**TG 16:0_16:0_19:0**

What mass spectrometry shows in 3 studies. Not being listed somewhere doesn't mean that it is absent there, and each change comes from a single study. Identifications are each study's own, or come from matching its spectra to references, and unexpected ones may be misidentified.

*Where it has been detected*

- cultured cells (Mycolicibacterium smegmatis) — 2 studies
- cultured cells (Mycobacterium smegmatis) — 1 study

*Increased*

- patA deletion vs wild type [Mycolicibacterium smegmatis mc2 155 cells grown to mid-log phase in 7H9 medium]: 1.8x (n=6)